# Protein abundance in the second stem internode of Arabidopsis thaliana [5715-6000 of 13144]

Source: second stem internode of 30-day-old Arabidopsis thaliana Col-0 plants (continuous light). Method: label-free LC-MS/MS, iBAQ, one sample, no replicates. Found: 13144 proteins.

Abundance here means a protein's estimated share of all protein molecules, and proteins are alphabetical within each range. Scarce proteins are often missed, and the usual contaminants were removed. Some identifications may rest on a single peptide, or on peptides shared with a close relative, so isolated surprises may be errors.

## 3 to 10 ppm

| gene | description |
| --- | --- |
| ABCB20 | ABC transporter B family member 20 |
| ABCB4 | ABC transporter B family member 4 |
| ABCC8 | ABC transporter C family member 8 |
| ABCI21 | ABC transporter I family member 21 |
| AGD15 | Probable ADP-ribosylation factor GTPase-activating protein AGD15 |
| AHL | 3',5'-bisphosphate nucleotidase AHL |
| AIG2LC | AIG2-like protein C |
| AIH | Agmatine deiminase |
| ALG11 | GDP-Man:Man(3)GlcNAc(2)-PP-Dol alpha-1,2-mannosyltransferase |
| ALIS2 | Putative ALA-interacting subunit 2 |
| AO1 | Primary amine oxidase 1 |
| AOX1B | Ubiquinol oxidase 1b, mitochondrial |
| APT2 | Adenine phosphoribosyltransferase 2 |
| ARF8 | Auxin response factor 8 |
| ARID3 | AT-rich interactive domain-containing protein 3 |
| ARPC1A | Actin-related protein 2/3 complex subunit 1A |
| ASG2 | Protein ALTERED SEED GERMINATION 2 |
| ASK1 | Shaggy-related protein kinase alpha |
| At1g05785 | Got1/Sft2-like vescicle transport protein family |
| At1g06060 | LisH and RanBPM domains containing protein |
| At1g06960 | U2 small nuclear ribonucleoprotein B'' 2 |
| At1g08220 | AT1G08220-like protein |
| At1g10850 | Receptor-kinase isolog |
| At1g13820 | Alpha/beta-Hydrolases superfamily protein |
| At1g14390 | Probable LRR receptor-like serine/threonine-protein kinase At1g14390 |
| At1g18440 | Peptidyl-tRNA hydrolase, chloroplastic |
| At1g18660 | (thale cress) hypothetical protein |
| At1g24350 | AT1G24350 protein |
| At1g26761 | Arabinanase/levansucrase/invertase |
| At1g29030 | Apoptosis inhibitory protein 5 (API5) |
| At1g30130 | At1g30130 |
| At1g30540 | N-acetyl-D-glucosamine kinase |
| AT1G31490 |  |
| At1g32160 | At1g32160/F3C3_6 |
| At1g32460 | F5D14.24 protein |
| At1g33811 | GDSL esterase/lipase At1g33811 |
| At1g34750 | Probable protein phosphatase 2C 10 |
| At1g43900 | Probable protein phosphatase 2C 11 |
| At1g45150 | Alpha-1,6-mannosyl-glycoprotein 2-beta-N-acetylglucosaminyltransferase |
| At1g48950 | Uncharacterized protein |
| At1g50920 | Nucleolar GTP-binding protein 1 |
| At1g51410 | NAD-dependent epimerase/dehydratase domain-containing protein |
| At1g58110 | Basic-leucine zipper (BZIP) transcription factor family protein |
| At1g59600 | ZCW7 |
| At1g60770 | Large ribosomal subunit protein mL101 (rPPR4) |
| At1g63295 | Remorin family protein |
| AT1G65190 |  |
| At1g71070 | At1g71070/F23N20_6 |
| At1g71350 | At1g71350 |
| At1g75140 | Uncharacterized membrane protein At1g75140 |
| At1g76200 | NADH dehydrogenase [ubiquinone] 1 beta subcomplex subunit 2 |
| At1g77840 | Probable eukaryotic translation initiation factor 5-2 |
| At1g79970 | AT1G79970 protein |
| At2g15240 | At2g15240/F15A23.2 |
| At2g16860 | Pre-mRNA-splicing factor SYF2 |
| At2g16930 | 50S ribosomal protein L27 |
| At2g18400 | Putative ribosomal protein L6 |
| At2g21590 | Probable glucose-1-phosphate adenylyltransferase large subunit, chloroplastic |
| At2g23370 | Cyclin delta-3 |
| At2g25355 | Ribosomal RNA-processing protein 40 |
| At2g25910 | 3'-5' exonuclease domain-containing protein / K homology domain-containing protein / KH domain-containing protein |
| At2g27360 | GDSL esterase/lipase At2g27360 |
| At2g27900 | AT2G27900 protein |
| At2g28360 | SIT4 phosphatase-associated family protein |
| At2g31060 | Putative GTP-binding protein |
| At2g34200 | Uncharacterized protein At2g34200 |
| At2g35900 | Mal d 1-associated protein |
| At2g38870 | Protease inhibitor |
| At2g39270 | Probable adenylate kinase 6, chloroplastic |
| At2g39750 | Probable methyltransferase PMT11 |
| At2g42230 | TBCC domain-containing protein 1 |
| At2g46080 | (thale cress) hypothetical protein |
| At2g47060 | Probable receptor-like protein kinase At2g47060 |
| At3g01660 | At3g01660 |
| At3g02710 | ARM repeat superfamily protein |
| At3g03060 | AAA+ ATPase domain-containing protein |
| At3g05180 | GDSL esterase/lipase At3g05180 |
| At3g06330 | RING/U-box superfamily protein |
| At3g08980 | Mitochondrial inner membrane protease subunit 2 |
| At3g09350 | Fes1A |
| At3g12370 | Large ribosomal subunit protein uL10c |
| AT3G12915 |  |
| At3g13224 | Uncharacterized protein At3g13224 |
| At3g15900 | (thale cress) hypothetical protein |
| At3g16230 | AT3G16230 protein |
| At3g17420 | Probable receptor-like protein kinase At3g17420 |
| At3g18760 | Translation elongation factor EF1B/ribosomal protein S6 family protein |
| At3g19800 | Large ribosomal RNA subunit accumulation protein YCED homolog 2, chloroplastic |
| At3g19870 | AP-5 complex subunit beta-like protein |
| At3g24180 | Non-lysosomal glucosylceramidase |
| At3g27325 | GPI inositol-deacylase |
| At3g29130 | KxDL motif protein |
| At3g45310 | Thiol protease aleurain-like |
| At3g49140 | Uncharacterized protein At3g49140 |
| At3g49601 | Pre-mRNA-splicing factor |
| At3g55600 | At3g55600 |
| At3g56120 | tRNA (guanine(37)-N(1))-methyltransferase 1 |
| At3g57340 | J domain-containing protein |
| At3g58030 | E3 ubiquitin-protein ligase RMA |
| At3g58660 | (thale cress) hypothetical protein |
| At3g60510 | 3-hydroxyisobutyryl-CoA hydrolase-like protein 1, mitochondrial |
| At3g61480 | Quinoprotein amine dehydrogenase, beta chain-like RIC1-like guanyl-nucleotide exchange factor |
| At4g02725 | At4g02725 |
| At4g11060 | Single-stranded DNA-binding protein, mitochondrial |
| At4g12600 | Ribosomal protein L7Ae/L30e/S12e/Gadd45 family protein |
| At4g12770 | Auxilin-related protein 2 |
| At4g15010 | AT4G15010 protein |
| At4g15770 | At4g15770 |
| At4g20330 | Transcription initiation factor IIE subunit beta |
| At4g20720 | GD3B |
| At4g23500 | Pectin lyase-like superfamily protein |
| At4g23885 | Uncharacterized protein |
| At4g24090 | Uncharacterized protein AT4g24090 |
| At4g24100 | Protein kinase domain-containing protein |
| At4g24880 | Snurportin-1 |
| At4g31350 | Core-2/I-branching beta-1,6-N-acetylglucosaminyltransferase family protein |
| At4g31570 | Nucleoporin |
| At4g38040 | AT4G38040 protein |
| At4g38550 | Phospholipase-like protein (PEARLI 4) family protein |
| At4g38890 | tRNA-dihydrouridine(47) synthase [NAD(P)(+)]-like |
| At5g01260 | Carbohydrate-binding-like fold |
| At5g10290 | Probable LRR receptor-like serine/threonine-protein kinase At5g10290 |
| At5g11600 | Uncharacterized protein At5g11600 |
| At5g13260 | Coiled-coil domain-containing protein SCD2 |
| At5g16210 | AT5g16210/T21H19_130 |
| AT5G17900 |  |
| At5g18850 | Low-density receptor-like protein |
| At5g24810 | ABC1 family protein |
| At5g25770 | Alpha/beta-Hydrolases superfamily protein |
| At5g27490 | Protein YIP |
| At5g27670 | Probable histone H2A.5 |
| At5g35735 | Cytochrome b561 and DOMON domain-containing protein At5g35735 |
| At5g38900 | DSBA-like thioredoxin domain-containing protein |
| At5g41330 | BTB/POZ domain-containing protein At5g41330 |
| AT5G43460 |  |
| At5g45590 | (thale cress) hypothetical protein |
| At5g48970 | Mitochondrial thiamine diphosphate carrier 2 |
| At5g49930 | Uncharacterized protein At5g49930 |
| At5g50840 | Alpha-taxilin-like protein |
| At5g52780 | Uncharacterized protein PAM68-like |
| At5g58410 | E3 ubiquitin-protein ligase listerin |
| At5g58480 | Glucan endo-1,3-beta-glucosidase 9 |
| At5g58950 | At5g58950 |
| At5g65490 | Protein ecdysoneless homolog |
| At5g65960 | Uncharacterized protein |
| At5g66150 | Probable alpha-mannosidase At5g66150 |
| At5g66230 | Chalcone-flavonone isomerase family protein |
| ATI2 | ATG8-interacting protein 2 |
| ATTI4 | Defensin-like protein 196 |
| B'BETA | Serine/threonine protein phosphatase 2A 57 kDa regulatory subunit B' beta isoform |
| B'THETA | Serine/threonine protein phosphatase 2A 57 kDa regulatory subunit B' theta isoform |
| BIO3-BIO1 | Bifunctional dethiobiotin synthetase/7,8-diamino-pelargonic acid aminotransferase, mitochondrial |
| BRR2C | DExH-box ATP-dependent RNA helicase DExH14 |
| BUB3.1 | Mitotic checkpoint protein BUB3.1 |
| CABIN1 | Calcineurin-binding protein 1 |
| CAMTA4 | Calmodulin-binding transcription activator 4 |
| CAR11 | Protein C2-DOMAIN ABA-RELATED 11 |
| CBSCBSPB1 | CBS domain-containing protein CBSCBSPB1 |
| CDC73 | Protein CDC73 homolog |
| CDS2 | Phosphatidate cytidylyltransferase 2 |
| CEL3 | Endoglucanase 9 |
| CEP1 | KDEL-tailed cysteine endopeptidase CEP1 |
| COPT5 | Copper transporter 5 |
| CPK9 | Calcium-dependent protein kinase 9 |
| CS26 | S-sulfo-L-cysteine synthase (O-acetyl-L-serine-dependent), chloroplastic |
| CSY1 | Citrate synthase 1, peroxisomal |
| CYP21-1 | Peptidyl-prolyl cis-trans isomerase CYP21-1 |
| CYP89A2 | Cytochrome P450 89A2 |
| DDB1B | DNA damage-binding protein 1b |
| DGS1 | Protein DGS1, mitochondrial |
| DHFS | Dihydrofolate synthetase |
| DXS | 1-deoxy-D-xylulose-5-phosphate synthase, chloroplastic |
| ELF5A-1 | Eukaryotic translation initiation factor 5A-1 |
| EMB1796 | Pentatricopeptide repeat-containing protein At3g49240, mitochondrial |
| emb2742 |  |
| EML1 | Protein EMSY-LIKE 1 |
| ENDO1 | Endonuclease 1 |
| ERV1 | FAD-linked sulfhydryl oxidase ERV1 |
| EYA | Protein phosphatase EYA |
| FBN5 | Fibrillin-5, chloroplastic |
| FHY1 | Flavin mononucleotide hydrolase 1, chloroplatic |
| FKBP20-1 | Peptidyl-prolyl cis-trans isomerase FKBP20-1 |
| FKGP | Bifunctional fucokinase/GDP-fucose pyrophosphorylase |
| GG1 | Guanine nucleotide-binding protein subunit gamma 1 |
| GGAT2 | Glutamate--glyoxylate aminotransferase 2 |
| GLP7 | Germin-like protein subfamily 1 member 1 |
| GLY1 | Glycerol-3-phosphate dehydrogenase [NAD(+)] 2, chloroplastic |
| GN | ARF guanine-nucleotide exchange factor GNOM |
| GPAT9 | Glycerol-3-phosphate acyltransferase 9 |
| GTL1 | Trihelix transcription factor GTL1 |
| HDA2 | Histone deacetylase 2 |
| HISN5B | Imidazoleglycerol-phosphate dehydratase 2, chloroplastic |
| HPTG1 | Hydroxyproline O-galactosyltransferase HPGT1 |
| HSFA1B | Heat stress transcription factor A-1b |
| HSP21.7 | 21.7 kDa class VI heat shock protein |
| ICS1 | Isochorismate synthase 1, chloroplastic |
| IF3-1 | Translation initiation factor IF3-1, mitochondrial |
| IGMT4 | Indole glucosinolate O-methyltransferase 4 |
| IQD29 | Protein IQ-DOMAIN 29 |
| IREH1 | Probable serine/threonine protein kinase IREH1 |
| KCS9 | 3-ketoacyl-CoA synthase 9 |
| KIN5D | Kinesin-like protein KIN-5D |
| KIN7O | Kinesin-like protein KIN-7O |
| KO | Ent-kaurene oxidase, chloroplastic |
| KTI12 | Protein KTI12 homolog |
| LAP3 | Leucine aminopeptidase 3, chloroplastic |
| LCV2 | Protein LIKE COV 2 |
| LSM6B | Sm-like protein LSM36B |
| MAP65-7 | 65-kDa microtubule-associated protein 7 |
| MAPDA | N6-mAMP deaminase |
| MBD6 | Methyl-CpG-binding domain-containing protein 6 |
| MED20A | Mediator of RNA polymerase II transcription subunit 20a |
| Mge1 | GrpE protein homolog 1, mitochondrial |
| MON1 | Vacuolar fusion protein MON1 homolog |
| MPK12 | Mitogen-activated protein kinase 12 |
| MPK16 | Mitogen-activated protein kinase 16 |
| MSI3 | WD-40 repeat-containing protein MSI3 |
| MTN2 | 5'-methylthioadenosine/S-adenosylhomocysteine nucleosidase |
| NAP1 | Protein NAP1 |
| NRPB7 | DNA-directed RNA polymerase II subunit 7 |
| NUP50B | Nuclear pore complex protein NUP50B |
| OPR2 | 12-oxophytodienoate reductase 2 |
| ORRM2 | Organelle RRM domain-containing protein 2, mitochondrial |
| PAP15 | Purple acid phosphatase 15 |
| PARP1 | Poly [ADP-ribose] polymerase 1 |
| PAT08 | Protein S-acyltransferase 8 |
| PDIL1-5 | Protein disulfide isomerase-like 1-5 |
| PEL1 | Protein PELOTA 1 |
| PES | Pescadillo homolog |
| PEX11A | Peroxisomal membrane protein 11A |
| PEX11B | Peroxisomal membrane protein 11B |
| PHOX1 | Protein PHOX1 |
| PLC1 | Phosphoinositide phospholipase C 1 |
| PLDALPHA4 | Phospholipase D alpha 4 |
| PME32 | Probable pectinesterase/pectinesterase inhibitor 32 |
| PRA1F1 | PRA1 family protein F1 |
| PRS1 | Ribose-phosphate pyrophosphokinase 1, chloroplastic |
| PTAC2 | Pentatricopeptide repeat-containing protein At1g74850, chloroplastic |
| PUP14 | Purine permease 14 |
| PUX2 | Plant UBX domain-containing protein 2 |
| RABA2D | Ras-related protein RABA2d |
| RABF2A | Ras-related protein RABF2a |
| RFC2 | Replication factor C subunit 2 |
| RFC5 | Replication factor C subunit 5 |
| RFS2 | Probable galactinol--sucrose galactosyltransferase 2 |
| RGLG2 | E3 ubiquitin-protein ligase RGLG2 |
| RH14 | DEAD-box ATP-dependent RNA helicase 14 |
| RH42 | DEAD-box ATP-dependent RNA helicase 42 |
| RPA2B | Replication protein A 32 kDa subunit B |
| RRP6L2 | Protein RRP6-like 2 |
| SAC1 | Phosphatidylinositol-3-phosphatase SAC1 |
| SAP1 | Zinc finger A20 and AN1 domain-containing stress-associated protein 1 |
| SBT1.5 | Subtilisin-like protease SBT1.5 |
| SBT5.6 | Subtilisin-like protease SBT5.6 |
| SCO2 | Protein disulfide-isomerase SCO2 |
| SD18 | Receptor-like serine/threonine-protein kinase SD1-8 |
| SEC5B | Exocyst complex component SEC5B |
| SF1 | Splicing factor-like protein 1 |
| SULTR4;1 | Sulfate transporter 4.1, chloroplastic |
| TAP46 | PP2A regulatory subunit TAP46 |
| TATC | Sec-independent protein translocase protein TATC, chloroplastic |
| TFCD | Tubulin-folding cofactor D |
| TFIIB2 | Transcription initiation factor IIB-2 |
| TFIIS | Transcription elongation factor TFIIS |
| TGD4 | Protein TRIGALACTOSYLDIACYLGLYCEROL 4, chloroplastic |
| TOC120 | Translocase of chloroplast 120, chloroplastic |
| TON2 | Probable serine/threonine-protein phosphatase 2A regulatory subunit B'' subunit TON2 |
| TOPP3 | Serine/threonine-protein phosphatase PP1 isozyme 3 |
| UGT72D1 | UDP-glycosyltransferase 72D1 |
| UGT86A1 | UDP-glycosyltransferase 86A1 |
| UTR6 | CMP-sialic acid transporter 3 |
| VAMP722 | Vesicle-associated membrane protein 722 |
| VHA-B3 | V-type proton ATPase subunit B3 |
| VIP6 | Protein CTR9 homolog |
| VPS32.1 | Vacuolar protein sorting-associated protein 32 homolog 1 |
| VPS36 | Vacuolar protein sorting-associated protein 36 |
| VSR3 | Vacuolar-sorting receptor 3 |
| WAKL8 | Wall-associated receptor kinase-like 8 |
| WDR26 | WD repeat-containing protein 26 homolog |
| XBAT35 | Putative E3 ubiquitin-protein ligase XBAT35 |
| XI-E | Myosin-11 |
| XRCC4 | DNA repair protein XRCC4 |
| XRN4 | 5'-3' exoribonuclease 4 |
| XXT1 | Xyloglucan 6-xylosyltransferase 1 |
| ZIP11 | Zinc transporter 11 |
| ZW10 | Centromere/kinetochore protein zw10 homolog |